Metabolites of untreated mouse RAW264.7 macrophage cells (negative-ion LC-MS)

RAW264.7 is a mouse macrophage cell line often used as a model for osteoclast precursors, because stimulation with RANKL drives it to fuse into bone-resorbing osteoclasts. These cells were grown in ordinary serum-containing medium without RANKL and extracted with cold methanol–water for untargeted reverse-phase LC-MS in negative-ion mode. In the study they serve as the undifferentiated baseline for following pyrimidine metabolism, including uridine, during osteoclast formation.

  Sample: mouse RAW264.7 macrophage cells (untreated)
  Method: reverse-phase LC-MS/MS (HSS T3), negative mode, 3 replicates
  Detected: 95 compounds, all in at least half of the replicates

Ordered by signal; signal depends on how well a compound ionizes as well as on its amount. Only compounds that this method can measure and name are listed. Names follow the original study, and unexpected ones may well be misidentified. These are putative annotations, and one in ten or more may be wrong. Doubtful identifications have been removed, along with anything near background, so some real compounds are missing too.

Glutathione; Malic acid; FA 18:1; Inosine; Tryptophan; Pantothenic acid; Xanthine; Palmitic acid; GMP; FA 20:4; Itaconic acid; Uridine; Dihomo-gamma-linolenic acid; UMP; 2-Oxoglutaric acid; Tyrosine; FA 16:1; Succinic acid; IMP; EPA; Threonine; FA 18:2; UDP-N-acetylglucosamine; Stearic acid; UDP-glucose; 2-Phosphoglyceric acid; N-Acetylglucosamine.
Adenine; Methionine; FA 20:2; Valine; SM 18:1;O2/16:0; 3-Hydroxybutyric acid; Hypoxanthine; Ketoleucine; Leucine; Pyrophosphate; 2-Hydroxybutyric acid; Glycerol 2-phosphate; Cystathionine; LPE 18:0; Thymidine; Myristic acid; Serine; Pseudouridine; NADP+; ADP; Xanthosine; Fumaric acid; UDP-galactose; Adrenic acid; LPE 22:6; Lysine; LPE 18:2.
Pyruvic acid; Xylulose 5-phosphate; 13-HODE; Biotin; CMP; Dephospho-CoA; Dihydroxyacetone phosphate; Phenylalanine; Sphingosine; LPE 16:0; 5'-Methylthioadenosine; Lactic acid; ATP; Inositol 1-phosphate; S-Adenosylhomocysteine; Histidine; GDP-fucose; Guanosine; UDP; LPC 18:1; Cholesterol sulfate; PS 16:0_18:1; LPC 16:0; FA 22:5; CMP-N-acetylneuraminic acid; PA 16:0_16:0; Taurine.
FAD; N-Acetylneuraminic acid; MG 16:0; UDP-glucuronic acid; Adenosine; PC 16:0_20:4; PA 18:0_18:2; PI 16:0_18:1; dTMP; MG 18:1; Riboflavin; LPE 18:1; PG 16:0_18:1; CAR 16:0.

Glutathione and malic acid lead the list, followed by free fatty acids and purines such as inosine and xanthine. Itaconic acid, a metabolite made by macrophages through the enzyme ACOD1, ranks among the top dozen. Uridine, UMP and UDP-sugars are also prominent, although signal in untargeted MS depends strongly on how well each compound ionizes, so ranks across different compounds are only a rough guide.